Tauro-beta-muricholic acid

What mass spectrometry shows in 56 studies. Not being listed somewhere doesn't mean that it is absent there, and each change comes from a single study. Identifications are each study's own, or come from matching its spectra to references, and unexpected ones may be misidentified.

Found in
* feces (Mus musculus) [16 studies]
* blood serum (Mus musculus) [14 studies]
* liver (Mus musculus) [11 studies]
* cecal contents (Mus musculus) [5 studies]
* blood serum (Rattus norvegicus) [3 studies]
* liver (Rattus norvegicus) [2 studies]
* feces (Homo sapiens) [1 study]
* blood serum (Homo sapiens) [1 study]
* colon contents (Mus musculus) [1 study]
* feces (Mus musculus with Rhizopus microsporus) [1 study]
* intestinal contents (Mus musculus) [1 study]
* bile (Mus musculus) [1 study]
* blood plasma (Mus musculus) [1 study]
* gut contents (Mus musculus) [1 study]
* stomach (Mus musculus) [1 study]
* esophagus (Rattus norvegicus) [1 study]
* feces (Rattus norvegicus) [1 study]
* cecal contents (Rattus norvegicus) [1 study]
* blood plasma (Rattus norvegicus) [1 study]
* jejunal contents (Sus scrofa) [1 study]

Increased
* blood serum of female C57BL/6 mice | broad-spectrum antibiotics vs untreated, both uninfected | 2.9-fold (n=6)
* cecal contents of female C57BL/6N mice | DSS-induced colitis vs normal control | 45-fold (n=6)
* caecal content of male C57BL/6J mice | high-fat diet vs normal diet, 12 h | 3.3-fold (n=5)
* lower esophagus of male Wistar rats | surgically induced reflux esophagitis vs sham surgery, both given saline | 5.3-fold (n=6)
* feces (colonic contents) of male Sprague-Dawley rats | high-fat diet vs standard diet (18 weeks) | 11-fold (n=5)
* feces of mice | NAFLD-inducing high-fat diet vs normal diet | 3-fold (n=6)
* liver of rats | short-term P. acidilactici YH-15 vs none, both on high-fat diet | 6.7-fold (n=3)

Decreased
* blood plasma of 40-week-old rats | spontaneously hypertensive rats vs Wistar-Kyoto rats | 9.2-fold (n=6)
* serum of Sprague-Dawley rats | oxymatrine 160 mg/kg (8 weeks) vs untreated, both on high-fat diet | 2.1-fold (n=6)
* cecal contents of female C57BL/6N mice | Lactobacillus xujianguonis HT111-2 vs no treatment, both with DSS colitis | 100-fold (n=6)
* cecal contents of female C57BL/6N mice | Lactobacillus xujianguonis 06-2 vs no treatment, both with DSS colitis | 36-fold (n=6)
* cecal contents of male C57BL/6J mice | prior calorie restriction vs prior chow diet, both followed by 4 weeks of high-fat diet | 3.7-fold (n=8)
* cecal contents of male C57BL/6J mice | prior high-fat diet vs prior chow diet, both followed by 4 weeks of high-fat diet | 5.6-fold (n=6)
* lower esophagus of male Wistar rats | quercetin (100 mg/kg, 14 days) vs saline, both with reflux esophagitis | 14-fold (n=6)
* feces of human infants | cholestatic jaundice vs impaired hepatic function | 3.2-fold (n=25)
* liver of male C57BL/6 mice | LPS-induced inflammation vs control | 5.8-fold (n=6)
* liver of male C57BL/6J mice | high-fat diet vs chow diet (12 weeks) | 6-fold (n=8)